TG 15:0_16:0_18:0

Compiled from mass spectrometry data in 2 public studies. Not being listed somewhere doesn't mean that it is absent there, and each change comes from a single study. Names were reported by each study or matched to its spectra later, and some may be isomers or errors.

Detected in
tear fluid (Homo sapiens)	1 study
liver (Mus musculus)	1 study

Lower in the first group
dry eye disease vs healthy — human tear fluid collected on Schirmer strips — 2x (n=3)